# Small molecules in caecal contents of Ross-308 broiler chickens (HILIC, negative ion mode)

Caecal contents were collected at slaughter on day 40 from commercial Ross-308 broilers raised on a wheat-soy diet. The birds had received either an in-feed ionophore or an in-ovo vaccine against Eimeria, the parasites that cause coccidiosis, and both groups are pooled here. The chicken caeca are the main site of microbial fermentation, so the contents mix undigested feed, host secretions and products of the gut bacteria.

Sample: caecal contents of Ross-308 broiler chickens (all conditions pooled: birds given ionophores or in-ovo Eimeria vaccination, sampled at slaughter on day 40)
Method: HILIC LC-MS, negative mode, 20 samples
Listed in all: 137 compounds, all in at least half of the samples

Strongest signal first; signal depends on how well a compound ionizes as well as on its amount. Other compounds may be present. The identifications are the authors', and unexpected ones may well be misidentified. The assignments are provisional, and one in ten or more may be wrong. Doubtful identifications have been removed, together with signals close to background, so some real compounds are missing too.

| rank | compound |
| --- | --- |
| 1 | 3-Methyl-2-oxovaleric acid |
| 2 | 2-Hydroxycaproic acid |
| 3 | Linoleic acid |
| 4 | Phenyllactic acid |
| 5 | Glutamic acid |
| 6 | Uracil |
| 7 | 2-Hydroxyglutaric acid |
| 8 | Palmitic acid |
| 9 | 2-Hydroxy-3-methylbutyric acid |
| 10 | Hypoxanthine |
| 11 | 3-(2-Hydroxyphenyl)propanoic acid |
| 12 | Stearic acid |
| 13 | N-Acetylglutamic acid |
| 14 | 2-Oxobutanoic acid |
| 15 | Aspartic acid |
| 16 | Phenylpyruvic acid |
| 17 | Pentadecanoic acid |
| 18 | Deoxyuridine |
| 19 | Orotic acid |
| 20 | Hydroxyphenyllactic acid |
| 21 | Taurine |
| 22 | Dihomo-gamma-linolenic acid |
| 23 | Citrulline |
| 24 | Sulfate |
| 25 | N-Acetylaspartic acid |
| 26 | Thymidine |
| 27 | Benzoic acid |
| 28 | Xanthine |
| 29 | Ornithine |
| 30 | N-Acetylphenylalanine |
| 31 | Indolelactic acid |
| 32 | Heptadecanoic acid |
| 33 | Pseudouridine |
| 34 | Hydrocinnamic acid |
| 35 | 4-Hydroxybenzoic acid |
| 36 | Methylmalonic acid |
| 37 | Adrenic acid |
| 38 | Uric acid |
| 39 | Phenylalanine |
| 40 | LPG 16:0 |
| 41 | Uridine |
| 42 | 3-Hydroxybutyric acid |
| 43 | p-Cresol sulfate |
| 44 | Tyrosine |
| 45 | LPG 18:1 |
| 46 | N-Acetylalanine |
| 47 | Malic acid |
| 48 | N-Acetylmuramic acid |
| 49 | Alanine |
| 50 | Tetradecanedioic acid |
| 51 | Arachidic acid |
| 52 | Glutaric acid |
| 53 | Allantoin |
| 54 | Azelaic acid |
| 55 | 5-Aminopentanoic acid |
| 56 | Serine |
| 57 | Dihydroorotic acid |
| 58 | 2-Oxoglutaric acid |
| 59 | Lauric acid |
| 60 | Succinic acid |
| 61 | Suberic acid |
| 62 | Protocatechuic acid |
| 63 | Valeric acid |
| 64 | Threonic acid |
| 65 | Methionine |
| 66 | Glyceric acid |
| 67 | FA 13:0 |
| 68 | Ethylmalonic acid |
| 69 | N-Acetylgalactosamine |
| 70 | Glutamine |
| 71 | 5-Hydroxyindoleacetic acid |
| 72 | 9,10-DiHOME |
| 73 | N-Acetylneuraminic acid |
| 74 | Isobutyrylglycine |
| 75 | 3-Hydroxy-3-methylglutaric acid |
| 76 | FA 16:1 |
| 77 | Daidzein |
| 78 | Deoxycholic acid |
| 79 | 3-Hydroxyphenylacetic acid |
| 80 | trans-4-Hydroxyproline |
| 81 | Ribose |
| 82 | Galacturonic acid |
| 83 | N-Acetylornithine |
| 84 | MG 18:1 |
| 85 | Malonic acid |
| 86 | Tryptophan |
| 87 | 3-Hydroxydecanoic acid |
| 88 | N2,N2-Dimethylguanosine |
| 89 | Arabitol |
| 90 | LPE 18:1 |
| 91 | 3-Hydroxymyristic acid |
| 92 | Quinaldic acid |
| 93 | Behenic acid |
| 94 | Xylitol |
| 95 | Arabinose |
| 96 | 5-Dehydroshikimic acid or Shikimic acid |
| 97 | Glycerophosphoglycerol |
| 98 | LPG 16:1 |
| 99 | Glycolic acid |
| 100 | Riboflavin |
| 101 | 3-Hydroxyoctanoic acid |
| 102 | Glycerophosphoethanolamine |
| 103 | Deoxyguanosine |
| 104 | Gly-Leu |
| 105 | Galactose |
| 106 | Ala-Glu |
| 107 | N-Acetyltryptophan |
| 108 | 2-Aminoadipic acid |
| 109 | Gluconic acid |
| 110 | Glycine |
| 111 | Capric acid |
| 112 | Chenodeoxycholic acid |
| 113 | Quinolinic acid |
| 114 | 3-Isopropylmalic acid |
| 115 | Fumaric acid |
| 116 | Leu-Pro |
| 117 | Xanthosine |
| 118 | Lithocholic acid |
| 119 | Saccharopine |
| 120 | Undecanoic acid |
| 121 | Xanthurenic acid |
| 122 | Deoxycytidine |
| 123 | Anserine |
| 124 | Thr-Leu |
| 125 | Cinnamic acid |
| 126 | LPE 16:1 |
| 127 | Hexose phosphate |
| 128 | PG 16:0_18:1 |
| 129 | Tauroursodeoxycholic acid |
| 130 | LPE 16:0 |
| 131 | Phosphoethanolamine |
| 132 | PE 16:0_20:4 |
| 133 | PE 18:1_18:2 |
| 134 | Asp-Phe |
| 135 | MG 18:2 |
| 136 | Glycerophosphoinositol |
| 137 | PI 16:0_18:2 |

The top of the list is dominated by keto and hydroxy acids derived from branched-chain and aromatic amino acids, such as 3-methyl-2-oxovaleric, 2-hydroxy-3-methylbutyric and phenyllactic acids, which are typical products of bacterial amino acid fermentation. Diet-derived compounds such as daidzein from soy also appear, alongside bile acids.